# Metabolites detected in Streptococcus mutans biofilm cells by untargeted negative-mode LC-MS

Streptococcus mutans is the main bacterium behind dental caries. It forms biofilms on teeth and ferments sugars to acid. RcrR is a transcriptional regulator in this species. This list gives the metabolites reported across biofilm cells of the wild-type strain UA159 and an rcrR deletion mutant taken together, from untargeted profiling of methanol–water extracts.

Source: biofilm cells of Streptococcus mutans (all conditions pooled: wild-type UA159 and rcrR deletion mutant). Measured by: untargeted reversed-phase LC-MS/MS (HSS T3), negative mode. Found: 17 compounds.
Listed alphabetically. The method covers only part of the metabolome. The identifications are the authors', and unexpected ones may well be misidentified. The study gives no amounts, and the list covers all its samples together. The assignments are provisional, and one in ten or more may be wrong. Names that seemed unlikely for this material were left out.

* 2-Phosphoglyceric acid
* Adenine
* ADP
* CDP
* Dihydroxyacetone phosphate
* dTDP-rhamnose
* FAD
* FMN
* GDP
* Glucose 6-phosphate
* Glutamic acid
* Lactic acid
* NADP+
* PG 32:1
* Pyroglutamic acid
* UDP-glucose
* UMP

Several intermediates of glycolysis were detected: glucose 6-phosphate, dihydroxyacetone phosphate and 2-phosphoglyceric acid. So was lactic acid, the end product of the homolactic fermentation that makes this organism acidogenic. The nucleotide sugars UDP-glucose and dTDP-rhamnose also appear; they are the activated donors used to build cell-wall polysaccharides, including the rhamnose-glucose polymer typical of streptococci.